**IDH1 R132C versus wild-type IDH1 in endoplasmic reticulum fractions of human U251 glioma cells: positive-mode lipidomics**

U251 glioma cells were engineered by lentiviral transduction to express either the IDH1 R132C mutant or wild-type IDH1. Mutant IDH1 produces D-2-hydroxyglutarate, which the study links to increased stearoyl-CoA desaturase activity and a shift toward saturated and monounsaturated lipids. Endoplasmic reticulum-enriched fractions were isolated with a commercial kit, and their lipids were profiled by reversed-phase LC-MS in positive ion mode.

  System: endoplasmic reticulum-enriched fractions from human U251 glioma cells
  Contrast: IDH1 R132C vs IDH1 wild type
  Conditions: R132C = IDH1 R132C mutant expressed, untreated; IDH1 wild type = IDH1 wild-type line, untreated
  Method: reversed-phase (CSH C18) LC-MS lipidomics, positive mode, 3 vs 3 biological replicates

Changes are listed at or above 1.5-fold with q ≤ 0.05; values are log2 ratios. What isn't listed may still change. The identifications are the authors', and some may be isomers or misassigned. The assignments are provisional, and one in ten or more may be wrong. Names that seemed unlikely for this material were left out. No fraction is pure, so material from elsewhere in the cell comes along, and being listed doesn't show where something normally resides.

Of 18 compounds compared, none was higher and 1 lower in “R132C” than in “IDH1 wild type”.

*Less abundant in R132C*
  LPC 20:4: -1.0, 3/3 agree

Arachidonoyl lysophosphatidylcholine (LPC 20:4), a polyunsaturated species, passed the test and was lower in the mutant. The mutant and wild-type cells are separately derived stable lines, and the ER fractions are kit-enriched rather than pure.